# Polar metabolites in colonic feces of BALB/c mice after bone marrow-only transplantation

BALB/c mice received an allogeneic bone marrow transplant without added donor T cells, a control arm that does not develop acute graft-versus-host disease. Colonic feces were collected 14 days after transplantation and profiled by untargeted HILIC LC-MS/MS. Fecal content mixes host-derived, microbial and dietary compounds.

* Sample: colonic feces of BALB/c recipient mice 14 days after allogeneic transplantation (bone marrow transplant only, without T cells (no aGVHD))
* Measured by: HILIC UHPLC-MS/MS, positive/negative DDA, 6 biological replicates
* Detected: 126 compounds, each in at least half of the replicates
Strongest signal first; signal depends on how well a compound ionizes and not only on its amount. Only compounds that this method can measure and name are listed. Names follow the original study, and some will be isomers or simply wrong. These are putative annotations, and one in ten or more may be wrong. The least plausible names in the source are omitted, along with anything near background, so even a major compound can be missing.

rank	name
1	Hypoxanthine
2	Adenine
3	5-Aminopentanoic acid
4	LPC 16:0
5	Deoxyadenosine
6	Carnitine
7	ADMA
8	N-Acetylgalactosamine
9	Adenosine
10	Thiamine
11	3-Carboxypropyl trimethylammonium
12	Phenylalanine
13	Choline
14	Creatinine
15	Leucine
16	Pyridoxine
17	LPC 18:0
18	Betaine
19	Cytosine
20	N6,N6,N6-Trimethyllysine
21	Tyrosine
22	Lysine
23	Arginine
24	CAR 2:0
25	Ile-Ile
26	Methionine
27	7-Methylguanine
28	Phytosphingosine
29	Leu-Phe
30	Urocanic acid
31	Pantothenic acid
32	LPC O-16:0
33	Creatine
34	Leu-Pro
35	Urobilin
36	Isoleucine
37	Pyridoxamine
38	Nicotinamide
39	Nicotinic acid
40	Palmitoylethanolamide
41	Arg-Leu
42	N2-Acetylornithine
43	Pro-Pro
44	Guanine
45	N-Acetylputrescine
46	Tyramine
47	4-Guanidinobutanoic acid
48	LPC 15:0
49	Lys-Ile
50	5'-Methylthioadenosine
51	Pro-Ala
52	Sphingosine
53	Ala-Ala
54	Val-Pro
55	Lys-Gly
56	Val-Phe
57	Tryptophan
58	Tyr-Ile
59	Ile-Pro
60	Glutamine
61	Pro-Hyp
62	Trigonelline
63	12-Ketodeoxycholic acid
64	Pro-Ile
65	Riboflavin
66	Lys-Pro
67	Arg-Pro
68	Deoxycytidine
69	Phe-Phe
70	Ile-Thr
71	dAMP
72	MG 16:0
73	CAR 16:0
74	Trp-Ala
75	Ala-Trp
76	gamma-Linolenic acid
77	Ala-Pro
78	Arg-Phe
79	Lys-Val
80	Ile-Arg
81	gamma-Glu-Val
82	Lys-Ala
83	LPC O-18:0
84	2'-Deoxyinosine
85	Glycerophosphocholine
86	Val-His
87	Val-Lys
88	Val-Met
89	Ile-Trp
90	Maltotriose
91	Thr-Val
92	dGMP
93	PC 16:0_18:2
94	CAR 18:0
95	Cyclo(Leu-Pro)
96	Cytidine
97	Hydroxyphenylacetylglycine
98	Val-Tyr
99	Thr-Pro
100	Tyr-Pro
101	Lys-Phe
102	CAR 4:0
103	7-Keto-3alpha,12alpha-dihydroxycholanic acid
104	Aspartic acid
105	Imidazole-4-acetic acid
106	Val-Gln
107	Phe-Ala
108	Met-Phe
109	PC 16:0_22:6
110	Phenethylamine
111	Leu-Glu
112	Tyr-Arg
113	PC 18:1_18:1
114	Met-Arg
115	Thr-Ala
116	Asn-Lys
117	Guanosine
118	Phe-Ile
119	Trp-Pro
120	NAD+
121	Isovalerylcarnitine
122	1-Methyladenosine
123	Arg-Trp
124	S-Adenosylmethionine
125	Pheophorbide A
126	PC 18:0_20:4

Hypoxanthine and adenine lead the list, followed by a mix of small nitrogenous compounds, lysophosphatidylcholines, carnitine and many short dipeptides, which are typical products of protein digestion in the gut. Several B vitamins such as thiamine and pyridoxine are probably partly of dietary origin. The HILIC method favours polar compounds, so nonpolar lipids are under-represented.